## Metabolites in midgut contents of slow-growing male large yellow croaker (negative-ion HILIC)

Large yellow croaker (Larimichthys crocea) were taken from a single sea-cage culture and weighed, and the lightest males were classed as slow-growing. Their midgut contents were collected under sterile conditions, with each sample pooling the contents of three fish, and polar metabolites were profiled by HILIC LC-MS in negative ion mode. Gut contents mix digested feed, host secretions such as bile, and products of the gut microbiota.

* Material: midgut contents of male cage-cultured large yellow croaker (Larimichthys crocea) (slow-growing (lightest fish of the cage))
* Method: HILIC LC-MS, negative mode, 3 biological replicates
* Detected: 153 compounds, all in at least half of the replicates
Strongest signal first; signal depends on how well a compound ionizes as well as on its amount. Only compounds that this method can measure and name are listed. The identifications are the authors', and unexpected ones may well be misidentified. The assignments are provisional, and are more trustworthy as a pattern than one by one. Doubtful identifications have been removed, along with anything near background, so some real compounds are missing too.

* Taurocholic acid
* Docosahexaenoic acid
* Phenylalanine
* Linoleic acid
* Leucine
* Taurine
* Xanthine
* Lysine
* Inosine
* Uridine
* Deoxyinosine
* Tyrosine
* Glutamic acid
* Taurochenodeoxycholic acid
* Arachidonic acid
* Palmitic acid
* Palmitoleic acid
* Glutamine
* Proline
* Glycerophosphoethanolamine
* LPE 18:0
* Valine
* FA 22:5
* Deoxyguanosine
* Adenine
* Tryptophan
* Citrulline
* myo-Inositol
* Methionine sulfoxide
* Cytidine
* Uracil
* Stearic acid
* Aspartic acid
* Pantothenic acid
* FA 18:3
* LPE 16:0
* Lactic acid
* Xanthosine
* FA 20:1
* Serine
* Leu-Val
* Thymidine
* Gly-Leu
* Glycine
* LPE 18:1
* N-Acetylneuraminic acid
* Deoxycytidine
* Ile-Phe
* Pseudouridine
* Fructose
* LPE 18:2
* Thr-Leu
* Malic acid
* Asparagine
* Ornithine
* Ile-Tyr
* Orotic acid
* PE 18:0_18:2
* Thr-Thr
* LPI 18:0
* gamma-Glu-Cys
* PE P-16:0/22:6
* Lys-Ile
* FA 24:1
* gamma-Glu-Phe
* Glucose
* Pentadecanoic acid
* Phe-Thr
* Citric acid
* gamma-Glu-Glu
* Glycerophosphoric acid
* Gly-Pro
* 3-Methyl-2-oxobutanoic acid
* Thr-Gly
* Gly-Phe
* 4-Hydroxyphenylpyruvic acid
* Phe-Gln
* N-Acetylaspartic acid
* dTMP
* Lys-His
* Val-His
* Gly-Gly
* Phe-Phe
* Tyr-Glu
* Ser-Lys
* Ser-Phe
* Cystine
* Uric acid
* Urocanic acid
* Gly-Val
* Lys-Lys
* Lys-Asp
* dCMP
* Leu-Lys
* Pro-His
* 2-Hydroxyglutaric acid
* GMP
* Ser-His
* Tyr-Gly
* Lys-Phe
* Dihydroorotic acid
* LPA 18:0
* Ser-Ala
* Ketoleucine
* Pro-Asn
* Glutaric acid
* Thr-His
* N-Acetylglutamic acid
* Riboflavin
* Trp-Glu
* Thr-Ala
* PG 16:0_18:1
* SM 32:1;O2
* S-Adenosylhomocysteine
* Val-Pro
* Glucuronic acid
* PE 16:0_18:2
* Val-Asp
* Glutathione disulfide
* LPA 16:0
* Fumaric acid
* Gly-Ala
* 2-Aminobutyric acid
* Lauric acid
* Phenylpyruvic acid
* Glu-Ala
* PE 36:5
* Tyr-Lys
* SM 34:1;O2
* PI 38:6
* 5'-Methylthioadenosine
* Phenyllactic acid
* dGMP
* Ribose 5-phosphate
* Tyr-Thr
* Lys-Pro
* 2-Oxoglutaric acid
* PI 36:4
* Trp-Gly
* Histamine
* PE P-16:0/20:4
* Ribose 1-phosphate
* Kynurenic acid
* Ser-Arg
* Cystathionine
* PI 36:2
* dUMP
* ADP
* PI 36:5
* SM 40:2;O2
* Sedoheptulose 7-phosphate
* Ribose
* UDP-N-acetylglucosamine

Taurocholic acid leads the list, with taurochenodeoxycholic acid and free taurine also high, which fits bile in the midgut, since fish conjugate bile acids mainly with taurine. Polyunsaturated fatty acids, especially docosahexaenoic, linoleic and arachidonic acids, rank near the top with free amino acids and purine breakdown products such as xanthine and inosine, all likely from digested feed and host or microbial turnover.